== Small polar metabolites in normal colon tissue from women with colorectal cancer (HILIC, negative ion mode) ==

Normal colon tissue was taken from the resection margin, away from the tumour, in colectomy specimens from women aged 55 or older having surgery for stage I–III colon cancer, and snap frozen. Before surgery the patients had a polyethylene glycol bowel preparation and intravenous antibiotics. Polar metabolites were extracted with methanol and acetonitrile and measured by hydrophilic interaction chromatography with negative-mode mass spectrometry, covering a small panel of identified compounds.

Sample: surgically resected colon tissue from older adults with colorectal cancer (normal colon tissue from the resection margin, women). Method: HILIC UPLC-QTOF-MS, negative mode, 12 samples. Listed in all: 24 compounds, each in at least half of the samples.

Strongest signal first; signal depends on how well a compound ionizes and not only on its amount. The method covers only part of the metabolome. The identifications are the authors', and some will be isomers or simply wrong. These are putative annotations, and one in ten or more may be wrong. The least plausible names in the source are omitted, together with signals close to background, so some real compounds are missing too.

Taurine; Glutamic acid; Lysine; Lactic acid; Ornithine; AMP; Threonine; CMP; UDP-N-acetylglucosamine; Methionine; Glucose 6-phosphate; GMP; Glucuronic acid; CMP-N-acetylneuraminic acid; Serine; Citrulline; Xanthosine; Dihydroxyacetone phosphate or Glycerol 3-phosphate; Alanine; N-Formylmethionine; Succinic acid; N-Acetyllysine; Fucose 1-phosphate; Dimethylglycine.

Taurine and glutamate give by far the strongest signals, followed by lysine and lactate, with nucleotides, sugar phosphates and nucleotide sugars such as UDP-N-acetylglucosamine further down. The sample is whole bowel wall, so mucosa, smooth muscle and blood all contribute.